Title: Streptococcus pyogenes HKU419 (M1T1): polar metabolites after 2 h in human serum versus RPMI 1640

HKU419 is an isolate of the globally dominant M1T1 clone of group A Streptococcus. Cells from an overnight broth culture were resuspended for 2 h in pooled human serum or in RPMI 1640 medium, then quenched in cold PBS, washed and extracted for HILIC LC–MS of polar metabolites in negative ion mode. Serum exposure is used to mimic the conditions that bacteria meet in the blood during sepsis.

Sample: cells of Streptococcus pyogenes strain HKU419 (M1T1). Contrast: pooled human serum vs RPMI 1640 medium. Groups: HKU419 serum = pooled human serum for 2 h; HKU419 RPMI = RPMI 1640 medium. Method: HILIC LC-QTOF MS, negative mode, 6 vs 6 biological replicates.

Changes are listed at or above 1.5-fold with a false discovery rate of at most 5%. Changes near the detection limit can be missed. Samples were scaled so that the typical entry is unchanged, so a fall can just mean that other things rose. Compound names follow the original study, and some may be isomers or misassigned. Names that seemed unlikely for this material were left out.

Of 56 compounds tested, 5 were higher and 9 lower in “HKU419 serum” than in “HKU419 RPMI”.

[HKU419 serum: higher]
* Tryptophan: 11×, 6/6 agree, q=3e-07
* Histidine: 5.9×, 6/6 agree, q=3e-07
* Alanine: 3.6×, 6/6 agree, q=8e-05
* Valine: 1.5×, 6/6 agree, q=0.02
* Glutamic acid: 1.5×, 6/6 agree, q=0.0001

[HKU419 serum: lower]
* 3-Phosphoglyceric acid: 50×, 6/6 agree, q=3e-08
* UDP-N-acetylglucosamine: 31×, 6/6 agree, q=1e-09
* Orotic acid: 15×, 6/6 agree, q=3e-06
* Phosphoenolpyruvic acid: 11×, 6/6 agree, q=1e-07
* Pantothenic acid: 8.6×, 6/6 agree, q=7e-07
* UDP: 3.8×, 6/6 agree, q=7e-05
* dUMP: 3×, 6/6 agree, q=0.0003
* Methionine: 2.5×, 6/6 agree, q=0.007
* Glyceric acid: 2.4×, 6/6 agree, q=0.005

The glycolytic intermediates 3-phosphoglycerate and phosphoenolpyruvate fall sharply in serum, as do UDP-N-acetylglucosamine and orotate, an intermediate of pyrimidine synthesis. Tryptophan, histidine and alanine rise. Serum and RPMI differ in their amino acid composition, so the amino acid increases may partly mirror the medium.